# TG 14:0_34:0

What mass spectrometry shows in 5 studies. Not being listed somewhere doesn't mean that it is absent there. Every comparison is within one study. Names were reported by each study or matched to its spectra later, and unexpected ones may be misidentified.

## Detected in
• N/TERT-1 cells (Homo sapiens): 1 study
• blood serum (Homo sapiens): 1 study
• blood plasma (Homo sapiens): 1 study
• breast cancer cell lines (Homo sapiens): 1 study
• EO771 cells (Mus musculus): 1 study

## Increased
• 6 months after COVID-19 hospitalization vs healthy controls — EDTA blood plasma of adults — 2.1x (n=28)
• 6-month convalescence vs acute COVID-19 — EDTA blood plasma of adults — 1.8x (n=117)

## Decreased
• palmitoleic acid (5 µM, 2 days) vs DMSO — mouse EO771 breast cancer cells — 8.1x (n=3)